Effect of asparagine supplementation on metabolites of ASN2-deleted Candida glabrata in DMEM

Deleting ASN2, which encodes an asparagine synthetase, limits the ability of Candida glabrata to make its own asparagine in DMEM, a medium that contains none. ASN2 deletion cells were incubated for 3 h in DMEM with or without 1 mM L-asparagine. Intracellular metabolites were then measured with a targeted LC-MS/MS panel.

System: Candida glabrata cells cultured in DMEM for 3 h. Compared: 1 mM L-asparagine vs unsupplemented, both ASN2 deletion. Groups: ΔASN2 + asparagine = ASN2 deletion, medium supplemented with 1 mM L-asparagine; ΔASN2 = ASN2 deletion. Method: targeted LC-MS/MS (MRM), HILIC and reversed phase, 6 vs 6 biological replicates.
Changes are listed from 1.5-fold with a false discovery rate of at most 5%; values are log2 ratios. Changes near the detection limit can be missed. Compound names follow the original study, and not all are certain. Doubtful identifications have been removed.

Of 91 compounds compared, 28 were higher and 28 lower in “ΔASN2 + asparagine” than in “ΔASN2”.

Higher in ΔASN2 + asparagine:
molecule	log2_fold_change
Cysteine	+3.8
Gluconic acid	+3.5
Glutathione	+3.1
Glyceric acid	+3.0
Cystine	+3.0
Sedoheptulose 7-phosphate	+2.3
Fumaric acid	+2.3
Uracil	+1.8
ATP	+1.7
NAD+	+1.6
Adenine	+1.6
Ribose	+1.3
Asparagine	+1.2
Malic acid	+1.2
Glucose 6-phosphate	+1.1
Methionine	+1.1
Proline	+1.0
Isoleucine	+1.0
Valine	+1.0
Glucosamine 6-phosphate	+1.0
Phenylalanine	+0.9
Uridine	+0.9
Leucine	+0.8
Tryptophan	+0.8
Tyrosine	+0.8
Nicotinamide riboside	+0.7

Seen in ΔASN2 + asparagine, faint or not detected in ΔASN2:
name	replicates_detected
Fructose	6/6
Glucosamine	6/6

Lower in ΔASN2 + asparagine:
compound	log2_fold_change
Guanosine	-4.2
dTMP	-4.0
dAMP	-3.5
Trehalose 6-phosphate	-2.9
Glutathione disulfide	-2.4
N-Acetylglucosamine 1-phosphate	-2.3
Glucose	-2.3
Fructose 1,6-bisphosphate	-2.1
GMP	-2.0
Oxalic acid	-2.0
Glutamine	-1.6
Pyruvic acid	-1.6
Anthranilic acid	-1.6
Acetyl-CoA	-1.6
2-Hydroxyglutaric acid	-1.5
2-Oxoglutaric acid	-1.5
UDP-N-acetylglucosamine	-1.4
Glycerophosphoric acid	-1.4
NADP+	-1.3
N-Acetylglucosamine 6-phosphate	-1.2
UMP	-1.2
Thiamine pyrophosphate	-1.2
Glyceraldehyde 3-phosphate	-1.2
AMP	-1.1
Citric acid	-1.1
UDP	-1.0
Orotic acid	-0.6

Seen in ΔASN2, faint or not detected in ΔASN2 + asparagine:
metabolite	replicates_detected
Fructose 6-phosphate	6/6

Supplemented cells hold more asparagine and more of several other amino acids, including methionine, proline, the branched-chain and the aromatic amino acids. Cysteine, cystine and glutathione rise sharply. Guanosine, dTMP, dAMP, trehalose 6-phosphate and glutathione disulfide fall, largely undoing the pattern seen when the deletion strain is compared with wild type.